## DGMG 18:3

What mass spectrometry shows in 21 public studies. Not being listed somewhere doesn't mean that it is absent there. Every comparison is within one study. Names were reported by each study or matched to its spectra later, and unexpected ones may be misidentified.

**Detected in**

• whole plant (Arabidopsis thaliana)	1 study
• leaf (Arabidopsis thaliana)	1 study
• leaf (Arabidopsis thaliana with Pseudomonas syringae)	1 study
• rosette (Arabidopsis thaliana)	1 study
• leaf (Avena sativa)	1 study
• leaf (Bougainvillea spectabilis)	1 study
• leaf (Chimonobambusa quadrangularis)	1 study
• cultured cells (Chlorella sp.)	1 study
• pistil (Clematis)	1 study
• bulbil (Dioscorea polystachya)	1 study
• leaf (Epimedium brevicornu)	1 study
• leaf (Epimedium brevicornu with Aspergillus cristatus)	1 study
• leaf (Ginkgo biloba)	1 study
• root (Medicago sativa)	1 study
• root (Nicotiana tabacum)	1 study
• leaf (Nicotiana tabacum)	1 study
• leaf (Osmanthus fragrans)	1 study
• leaf (Plantago lanceolata)	1 study
• leaf (Populus deltoides)	1 study
• phloem (Populus deltoides)	1 study
• shoot (Secale cereale)	1 study
• stem (Vitex negundo)	1 study
• leaf (Vitex negundo)	1 study
• berry (Vitis vinifera)	1 study

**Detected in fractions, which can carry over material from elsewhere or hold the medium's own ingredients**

• fruit, extracellular vesicles (Hippophae rhamnoides)	1 study

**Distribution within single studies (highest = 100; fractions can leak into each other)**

• Vitex negundo: leaf 100, stem 28, flower 2

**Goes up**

• bulbils of field-grown Tiegun yam (Dioscorea polystachya); maturation stage (about 175-180 days) vs expansion stage (115 days): 2-fold (n=6)
• cells of the halotolerant microalga Chlorella sp. AMC-2 grown in synthetic aquaculture wastewater with 100 µg/L norfloxacin; 15 ppt vs 1 ppt salinity, both with 100 µg/L norfloxacin: 1.6-fold (n=3)
• roots of field-grown Medicago sativa (alfalfa) on saline-alkali soil; October (5 °C soil, cold acclimation) vs September (20 °C soil), cv. Blue Moon: 2.6-fold (n=4)
• roots of field-grown Medicago sativa (alfalfa) on saline-alkali soil; cv. Zhaodong vs cv. Blue Moon, September (20 °C soil): 1.8-fold (n=4)
• leaf rosettes of soil-grown Arabidopsis thaliana Columbia plants; high light vs control light, 48 h: 1.6-fold (n=3)

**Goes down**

• rosette leaves of four-week-old Arabidopsis thaliana plants; P. syringae infection 12 h vs 0 h, Col-0: 1.5-fold (n=6)
• Epimedium brevicornu leaf material for solid-state fermentation; after vs before solid-state fermentation with Aspergillus cristatus: 1.9-fold (n=3)
• roots of field-grown Medicago sativa (alfalfa) on saline-alkali soil; cv. Zhaodong vs cv. Blue Moon, October (5 °C soil): 2-fold (n=4)

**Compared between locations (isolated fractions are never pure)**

• Vitex negundo; flower vs stem: 10-fold lower (n=3)
• Vitex negundo; flower vs leaf: 36-fold lower (n=3)
• Vitex negundo; stem vs leaf: 3.6-fold lower (n=3)